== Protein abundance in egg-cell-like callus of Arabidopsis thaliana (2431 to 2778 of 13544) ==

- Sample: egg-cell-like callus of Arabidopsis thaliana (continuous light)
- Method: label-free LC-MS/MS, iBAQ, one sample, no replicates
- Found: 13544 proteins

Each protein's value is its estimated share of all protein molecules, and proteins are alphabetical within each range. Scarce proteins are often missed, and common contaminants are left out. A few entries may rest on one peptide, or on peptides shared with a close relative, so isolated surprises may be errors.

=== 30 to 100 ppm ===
gene name	protein
4CLL7	4-coumarate--CoA ligase-like 7
AAAS	Aladin
AAC3	ADP,ATP carrier protein 3, mitochondrial
ABCI20	ABC transporter I family member 20
ACCT1	Acetyl-CoA acetyltransferase 1
ADNT1	Mitochondrial adenine nucleotide transporter ADNT1
AGD9	Probable ADP-ribosylation factor GTPase-activating protein AGD9
AIG2C	Protein AIG2 C
AK1	Aspartokinase 1, chloroplastic
AL1	PHD finger protein ALFIN-LIKE 1
ALY4	THO complex subunit 4D
AMC1	Metacaspase-1
AOC2	Allene oxide cyclase 2, chloroplastic
AP2M	AP-2 complex subunit mu
ARGAH2	Arginase 2, chloroplastic/mitochondrial
ASD1	Alpha-L-arabinofuranosidase 1
At1g02370	Pentatricopeptide repeat-containing protein At1g02370, mitochondrial
At1g02870	Nucleolar protein 16
At1g03030	(thale cress) hypothetical protein
At1g05150	Uncharacterized TPR repeat-containing protein At1g05150
At1g07210	Small ribosomal subunit protein bS18c
At1g08940	Phosphoglycerate mutase-like protein AT74H
At1g14060	(thale cress) hypothetical protein
At1g14710	(thale cress) hypothetical protein
At1g14820	AT1G14820 protein
At1g15200	Pinin/SDK/MemA protein domain-containing protein
At1g15480	Pentatricopeptide repeat-containing protein At1g15480, mitochondrial
At1g15790	F7H2.13 protein
At1g18270	Ketose-bisphosphate aldolase class-II family protein
At1g22970	Cyclin-D1-binding protein
At1g24095	T23E23.25
At1g27190	Probable inactive receptor kinase At1g27190
At1g29320	At1g29320
At1g29470	Probable methyltransferase PMT24
At1g52670	(thale cress) hypothetical protein
AT1G56050	
At1g56700	Peptidase C15, pyroglutamyl peptidase I-like protein
At1g60770	Large ribosomal subunit protein mL101 (rPPR4)
AT1G61990	
At1g64850	At1g64850/F13O11_15
At1g65220	W2 domain-containing protein
At1g67350	At1g67350
At1g70650	Uncharacterized protein
At1g73180	Eukaryotic translation initiation factor 2A
At1g79260	Peroxynitrite isomerase Rv2717c
At1g79990	Coatomer subunit beta'-1
At1g80500	Trafficking protein particle complex subunit 2
At2g01220	Uncharacterized protein At2g01220
At2g01370	Probable transcription factor At2g01370
At2g02050	NADH dehydrogenase [ubiquinone] 1 beta subcomplex subunit 7
At2g02400	NAD(P)-binding Rossmann-fold superfamily protein
At2g03430	Putative ankyrin
AT2G04280	
At2g07360	Uncharacterized protein At2g07360
At2g16460	Uncharacterized protein
At2g16710	Iron-sulfur assembly protein IscA-like 1, mitochondrial
At2g17340	Damage-control phosphatase At2g17340
At2g20330	At2g20330/F11A3.12
At2g20930	AT2G20930 protein
At2g26230	Uricase
At2g27680	At2g27680/F15K20.22
At2g28450	Zinc finger CCCH domain-containing protein 24
At2g30930	Expressed protein
AT2G32090	
At2g34300	Probable methyltransferase PMT25
At2g36290	Alpha/beta-Hydrolases superfamily protein
At2g37230	Large ribosomal subunit protein mL102 (rPPR5)
At2g40730	CTEXP
At3g03070	NADH dehydrogenase [ubiquinone] iron-sulfur protein 6, mitochondrial
At3g04830	ER membrane protein complex subunit 2
At3g04930	Probable transcription factor At3g04930
At3g05230	Signal peptidase complex subunit 3A
At3g07030	Alba DNA/RNA-binding protein
At3g07300	Translation initiation factor eIF2B subunit beta
AT3G08600	
At3g09100	mRNA guanylyltransferase
At3g12370	Large ribosomal subunit protein uL10c
At3g17770	At3g17770
At3g18240	Small ribosomal subunit protein mS35 mitochondrial conserved domain-containing protein
At3g21215	RRM domain-containing protein
At3g21400	Dynein beta chain, ciliary protein
At3g22220	HAT transposon superfamily
At3g32930	6,7-dimethyl-8-ribityllumazine synthase
At3g44380	Water stress and hypersensitive response domain-containing protein
At3g47630	Phosphatidate cytidylyltransferase, mitochondrial
At3g50520	Phosphoglycerate mutase-like protein 4
At3g52990	Pyruvate kinase
AT3G54150	
At3g56120	tRNA (guanine(37)-N(1))-methyltransferase 1
At3g56130	Lipoyl-binding domain-containing protein
At3g58530	F-box protein At3g58530
At3g62240	Putative zinc-finger protein
At4g00585	Transmembrane protein
At4g02340	soluble epoxide hydrolase
At4g04320	Malonyl-CoA decarboxylase family protein
At4g08320	TPR8
At4g12590	ER membrane protein complex subunit 3
At4g15610	CASP-like protein 1D1
At4g15640	Adenylyl cyclase
At4g18930	Cyclic phosphodiesterase
At4g20150	Excitatory amino acid transporter
At4g21110	AT4g21110/F7J7_50
At4g27640	AT4G27640 protein
At4g28400	Probable protein phosphatase 2C 58
At4g30310	FGGY carbohydrate kinase domain-containing protein
At4g32130	ER membrane protein complex subunit 7 homolog
At4g34150	At4g34150
At4g35905	Protein preY, mitochondrial
At4g38220	N-acyl-aliphatic-L-amino acid amidohydrolase
At5g01390	J domain-containing protein
At5g03460	(thale cress) hypothetical protein
At5g06120	ARM repeat superfamily protein
At5g07830	Heparanase-like protein 1
AT5G08580	
AT5G09840	
At5g10460	At5g10460
At5g11910	Alpha/beta-Hydrolases superfamily protein
At5g15810	tRNA (guanine(26)-N(2))-dimethyltransferase 1
AT5G17440	
At5g18420	CCR4-NOT transcription complex subunit 11
At5g19050	Uncharacterized protein
At5g19150	ATP-dependent (S)-NAD(P)H-hydrate dehydratase
AT5G19290	
At5g19680	Protein phosphatase 1 regulatory inhibitor subunit PPP1R7 homolog
At5g20660	Zn-dependent exopeptidases superfamily protein
AT5G23200	
At5g23400	(thale cress) hypothetical protein
At5g25940	Nodulin-like protein
AT5G35430	
At5g39410	Probable mitochondrial saccharopine dehydrogenase-like oxidoreductase At5g39410
At5g40190	RNA ligase/cyclic nucleotide phosphodiesterase family protein
AT5G40490	
At5g42220	AT5g42220/K5J14_2
At5g43830	DUF3700 domain-containing protein
At5g49540	ER membrane protein complex subunit 6
At5g49930	Uncharacterized protein At5g49930
At5g51030	Short-chain dehydrogenase/reductase
AT5G51410	
AT5G55210	
At5g57700	Sialidase domain-containing protein
AT5G64420	
AT5G64670	
At5g64816	Uncharacterized protein At5g64816
ATEXO70D2	
ATS3B	Embryo-specific protein ATS3B
AXR4	Protein AUXIN RESPONSE 4
BCA5	Beta carbonic anhydrase 5, chloroplastic
BETAA-AD	Beta-adaptin-like protein A
BGAL10	Beta-galactosidase 10
BIG3	Brefeldin A-inhibited guanine nucleotide-exchange protein 3
BOLA2	Protein BOLA2
BSK2	Serine/threonine-protein kinase BSK2
BSL2	Serine/threonine-protein phosphatase BSL2
BT1	Adenine nucleotide transporter BT1, chloroplastic/mitochondrial
BXL7	Probable beta-D-xylosidase 7
CAR11	Protein C2-DOMAIN ABA-RELATED 11
CBC2	Serine/threonine-protein kinase 52
CBSCBSPB3	CBS domain-containing protein CBSCBSPB3
CCD1	Carotenoid 9,10(9',10')-cleavage dioxygenase 1
CDC73	Protein CDC73 homolog
CDKC-2	Cyclin-dependent kinase C-2
CDS5	Phosphatidate cytidylyltransferase 5, chloroplastic
CEL1	Endoglucanase 8
CHIB1	Acidic endochitinase
CHMP1B	ESCRT-related protein CHMP1B
CHR11	ISWI chromatin-remodeling complex ATPase CHR11
CHY1	3-hydroxyisobutyryl-CoA hydrolase 1
CPK10	Calcium-dependent protein kinase 10
CPSF160	Cleavage and polyadenylation specificity factor subunit 1
CRWN3	Protein CROWDED NUCLEI 3
CUL4	Cullin-4
CYP97C1	Carotene epsilon-monooxygenase, chloroplastic
DCAF1	DDB1- and CUL4-associated factor homolog 1
DGR2	Protein DUF642 L-GALACTONO-1,4-LACTONE-RESPONSIVE GENE 2
DHNAT1	1,4-dihydroxy-2-naphthoyl-CoA thioesterase 1
EBM	Mannosylglycoprotein endo-beta-mannosidase
EBP2	Probable rRNA-processing protein EBP2 homolog
ECH2	Enoyl-CoA hydratase 2, peroxisomal
ECR	Very-long-chain enoyl-CoA reductase
ELP1	Elongator complex protein 1
ERDJ2A	DnaJ protein ERDJ2A
ETFA	Electron transfer flavoprotein subunit alpha, mitochondrial
ETFB	Electron transfer flavoprotein subunit beta, mitochondrial
EULS3	Ricin B-like lectin EULS3
EXO70A1	Exocyst complex component EXO70A1
FER2	Ferritin-2, chloroplastic
FER3	Ferritin-3, chloroplastic
FPS2	Farnesyl pyrophosphate synthase 2
FTIP3	FT-interacting protein 3
FTSH11	ATP-dependent zinc metalloprotease FTSH 11, chloroplastic/mitochondrial
GAMMA-ADR	AP-1 complex subunit gamma-1
GATA25	GATA transcription factor 25
GBF1	G-box-binding factor 1
GER2	Putative GDP-L-fucose synthase 2
GK3	Guanylate kinase 3, chloroplastic
GLYK	D-glycerate 3-kinase, chloroplastic
GPDHC1	Glycerol-3-phosphate dehydrogenase [NAD(+)] GPDHC1, cytosolic
GSTU1	Glutathione S-transferase U1
HAC1	Protein HIGH ARSENIC CONTENT 1, mitochondrial
HAG3	Elongator complex protein 3
HIR4	Hypersensitive-induced response protein 4
HISN7	Bifunctional phosphatase IMPL2, chloroplastic
HISN8	Histidinol dehydrogenase, chloroplastic
HSP70-15	Heat shock 70 kDa protein 15
I-2	Protein phosphatase inhibitor 2
IAN9	Immune-associated nucleotide-binding protein 9
IBR5	Protein-tyrosine-phosphatase IBR5
ILL1	IAA-amino acid hydrolase ILR1-like 1
ILL2	IAA-amino acid hydrolase ILR1-like 2
IMP1B	Mitochondrial ATP-independent inner membrane protease subunit 2
IMP4	
IPMS1	2-isopropylmalate synthase 1, chloroplastic
IQD2	Protein IQ-DOMAIN 2
ISPD	2-C-methyl-D-erythritol 4-phosphate cytidylyltransferase, chloroplastic
ISPG	4-hydroxy-3-methylbut-2-en-1-yl diphosphate synthase (ferredoxin), chloroplastic
JMJ27	Lysine-specific demethylase JMJ27
KDSA2	2-dehydro-3-deoxyphosphooctonate aldolase 2
KING1	SNF1-related protein kinase regulatory subunit gamma-1
KPHMT1	3-methyl-2-oxobutanoate hydroxymethyltransferase 1, mitochondrial
KU70	ATP-dependent DNA helicase 2 subunit KU70
KU80	ATP-dependent DNA helicase 2 subunit KU80
LPR2	Multicopper oxidase LPR2
LRS1	
LRX6	Leucine-rich repeat extensin-like protein 6
LWD1	WD repeat-containing protein LWD1
MAEA	Protein MAEA homolog
MAP70.1	Microtubule-associated protein 70-1
MCCA	Methylcrotonoyl-CoA carboxylase subunit alpha, mitochondrial
MCM3	DNA replication licensing factor MCM3
MDAR4	Monodehydroascorbate reductase 4, peroxisomal
MKK1	Mitogen-activated protein kinase kinase 1
MOCS2	Molybdopterin synthase catalytic subunit
MOCS3	Adenylyltransferase and sulfurtransferase MOCS3
MORF3	Multiple organellar RNA editing factor 3, mitochondrial
MP3	Probable steroid-binding protein 3
MRPL11	
MSI3	WD-40 repeat-containing protein MSI3
MSI5	WD-40 repeat-containing protein MSI5
MUB3	Membrane-anchored ubiquitin-fold protein 3
NCBP	Eukaryotic translation initiation factor NCBP
ND1	NADH-ubiquinone oxidoreductase chain 1
NDC1	Alternative NAD(P)H-ubiquinone oxidoreductase C1, chloroplastic/mitochondrial
NFD5	Small ribosomal subunit protein mS77 (rPPR2)
NRPA2	DNA-directed RNA polymerase I subunit 2
NRPB9A	DNA-directed RNA polymerases II, IV and V subunit 9A
NSP2	Thiohydroximate-O-sulfate sulfur/sulfate-lyase (nitrile-forming) NSP2
NUDT16	Nudix hydrolase 16, mitochondrial
NUDT26	Nudix hydrolase 26, chloroplastic
NUP54	Nuclear pore complex protein NUP54
NUP85	Nuclear pore complex protein NUP85
OEP21B	Outer envelope pore protein 21B, chloroplastic
OM64	Outer envelope protein 64, mitochondrial
OTU1	OVARIAN TUMOR DOMAIN-containing deubiquitinating enzyme 1
P4H4	Probable prolyl 4-hydroxylase 4
P4H5	Prolyl 4-hydroxylase 5
P5CSB	Delta-1-pyrroline-5-carboxylate synthase B
PBE2	Proteasome subunit beta type-5-B
PDCB4	PLASMODESMATA CALLOSE-BINDING PROTEIN 4
PDP3	PWWP domain-containing protein 3
PDS5A	Sister chromatid cohesion protein PDS5 homolog A
PDS5E	Sister chromatid cohesion protein PDS5 homolog E
PDX2	Probable pyridoxal 5'-phosphate synthase subunit PDX2
PEP	RNA-binding KH domain-containing protein PEPPER
PER31	Peroxidase 31
PER53	Peroxidase 53
PER69	Peroxidase 69
PEX11C	Peroxisomal membrane protein 11C
PFD1	Prefoldin subunit 1
PFD6	Prefoldin subunit 6
PIP2-3	Aquaporin PIP2-3
PIRL4	Plant intracellular Ras-group-related LRR protein 4
PLAT2	PLAT domain-containing protein 2
POB1	BTB/POZ domain-containing protein POB1
POLD1	DNA polymerase delta catalytic subunit
POSF21	Probable transcription factor PosF21
PP16-1	16 kDa phloem protein 1
PPCS1	Phosphopantothenate--cysteine ligase 1
PRA1B1	PRA1 family protein B1
PRF5	Profilin-5
PRP38	Pre-mRNA-splicing factor 38
PRXIIC	Peroxiredoxin-2C
PSAT2	Phosphoserine aminotransferase 2, chloroplastic
PSL4	Glucosidase 2 subunit beta
PUMY	Pseudouridine-5'-phosphate glycosidase
PUX10	Plant UBX domain-containing protein 10
RABB1B	Ras-related protein RABB1b
RABE1A	Ras-related protein RABE1a
RAD23B	Ubiquitin receptor RAD23b
RAR1	Cysteine and histidine-rich domain-containing protein RAR1
RCE1	NEDD8-conjugating enzyme Ubc12
RDM16	Protein RDM16
RH51	DEAD-box ATP-dependent RNA helicase 51
RH9	DEAD-box ATP-dependent RNA helicase 9, mitochondrial
RHM1	Trifunctional UDP-glucose 4,6-dehydratase/UDP-4-keto-6-deoxy-D-glucose 3,5-epimerase/UDP-4-keto-L-rhamnose-reductase RHM1
RICE2	Protein RISC-INTERACTING CLEARING 3'-5' EXORIBONUCLEASE 2
RNP1	Heterogeneous nuclear ribonucleoprotein 1
RPA1A	Replication protein A 70 kDa DNA-binding subunit A
RPL10AC	Large ribosomal subunit protein uL1x
RPL2-N	Large ribosomal subunit protein uL2mz, N-terminal part
RPL9	Large ribosomal subunit protein bL9c
RPS12	Small ribosomal subunit protein uS12m
RPS16B	Small ribosomal subunit protein uS9y
RPS17C	Small ribosomal subunit protein eS17x
RPS21B	Small ribosomal subunit protein eS21z
RRP5	rRNA biogenesis protein RRP5
RTNLB4	Reticulon-like protein B4
SAT5	Serine acetyltransferase 5
SBT2.1	Subtilisin-like protease SBT2.1
SCL30	Serine/arginine-rich SC35-like splicing factor SCL30
SDC	Serine decarboxylase
SEC23D	Protein transport protein SEC23 D
SEC6	Exocyst complex component SEC6
SKP1B	SKP1-like protein 1B
SPMS	Spermine synthase
SQE6	Squalene epoxidase 6
SRK2G	Serine/threonine-protein kinase SRK2G
SRP-54C	Signal recognition particle subunit SRP54 3
SRP19	Signal recognition particle 19 kDa protein
STT3B	Dolichyl-diphosphooligosaccharide--protein glycosyltransferase subunit STT3B
STY13	Serine/threonine-protein kinase STY13
STY46	Serine/threonine-protein kinase STY46
SUN2	SUN domain-containing protein 2
TAF15B	Transcription initiation factor TFIID subunit 15b
TBL39	Protein trichome birefringence-like 39
TENA_E	Bifunctional TENA-E protein
TFIIB1	Transcription initiation factor IIB-1
TIC20-II	Protein TIC 20-II, chloroplastic
TIF4A-3	Eukaryotic initiation factor 4A-3
TOM7-1	Mitochondrial import receptor subunit TOM7-1
TPPG	Probable trehalose-phosphate phosphatase G
TPR2	
TRM10	
TRM9	tRNA (carboxymethyluridine(34)-5-O)-methyltransferase
TRN2	Protein TORNADO 2
TRX2	Thioredoxin H2
TRX5	Thioredoxin H5
UBP1A	Oligouridylate-binding protein 1A
UBP1B	Oligouridylate-binding protein 1B
UFD1	
UMK1	Probable UMP-CMP kinase 1
VAC14	Protein VAC14 homolog
VHA-B2	V-type proton ATPase subunit B2
VLN2	Villin-2
WDR55	WD repeat-containing protein 55
WNK4	Probable serine/threonine-protein kinase WNK4
XBCP3	
XCT	Protein XAP5 CIRCADIAN TIMEKEEPER
YAO	U3 snoRNP-associated protein-like YAO